SM 32:1

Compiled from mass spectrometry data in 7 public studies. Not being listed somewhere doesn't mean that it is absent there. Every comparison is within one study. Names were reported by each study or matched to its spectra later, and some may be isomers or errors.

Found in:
blood plasma (Homo sapiens): 2 studies
colorectal cancer organoids (Homo sapiens): 1 study
blood serum (Homo sapiens): 1 study
blood plasma (Mus musculus): 1 study
CD8-positive T cells (Mus musculus): 1 study

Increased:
12 h activation vs naive (0 h) [splenic CD8+ T cells from 8-week-old C57BL/6J mice, cultured in vitro]: 3.4-fold (n=3)
24 h activation vs naive (0 h) [splenic CD8+ T cells from 8-week-old C57BL/6J mice, cultured in vitro]: 3.6-fold (n=3)
48 h activation vs naive (0 h) [splenic CD8+ T cells from 8-week-old C57BL/6J mice, cultured in vitro]: 5.7-fold (n=3)
96 h after activation vs naive (0 h) [splenic CD8+ T cells from 8-week-old C57BL/6J mice, cultured in vitro]: 7.7-fold (n=3)
lymphatic endothelial cell ablation (Lyve1-DTA) vs Lyve1-tdTomato control, both after tooth extraction [upper jaw bone around the first molar extraction site of 10-week-old mice]: 1.7-fold (n=6)